**Seed metabolites of vegetable versus grain faba bean cultivars at 30 days after anthesis (negative-ion LC-MS)**

Developing seeds of the vegetable faba bean TongCanXian No.7 and the grain faba bean QiDou No.2, both grown at the same site, were sampled at 30 days after flowering. Metabolites were profiled by untargeted reverse-phase LC-MS in negative-ion mode. Vegetable cultivars are picked as fresh green seeds, whereas grain cultivars are grown to dry maturity.

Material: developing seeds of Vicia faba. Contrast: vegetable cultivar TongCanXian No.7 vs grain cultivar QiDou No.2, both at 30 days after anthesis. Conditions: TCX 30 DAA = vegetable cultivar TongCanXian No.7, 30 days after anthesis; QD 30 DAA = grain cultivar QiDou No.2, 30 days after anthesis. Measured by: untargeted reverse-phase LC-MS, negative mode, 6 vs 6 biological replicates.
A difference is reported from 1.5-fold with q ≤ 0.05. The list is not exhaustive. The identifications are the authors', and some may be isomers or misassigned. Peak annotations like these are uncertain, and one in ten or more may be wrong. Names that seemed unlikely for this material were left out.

Of 28 compounds compared, 8 were higher and 3 lower in “TCX 30 DAA” than in “QD 30 DAA”.

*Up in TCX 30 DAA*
Allantoic acid: 12x, 6/6 agree, q=1e-05; Tyrosine: 11x, 6/6 agree, q=0.03; DOPA: 5.8x, 6/6 agree, q=0.05; PA 18:3_18:3: 2.4x, 6/6 agree, q=0.03; PA 18:2_18:3: 2.1x, 5/6 agree, q=0.03; PA 16:0_18:2: 2x, 6/6 agree, q=0.03; Asparagine: 1.9x, 5/6 agree, q=0.03; Histidine: 1.8x, 6/6 agree, q=0.03.

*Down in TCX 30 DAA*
Stachyose: 11x, 6/6 agree, q=0.001; Glu-Arg: 5.8x, 5/6 agree, q=0.03; Vicine: 3x, 6/6 agree, q=0.03.

At this stage TongCanXian No.7 seeds hold more tyrosine, the precursor of L-DOPA, more free DOPA itself, and more allantoic acid. QiDou No.2 seeds have more stachyose and vicine.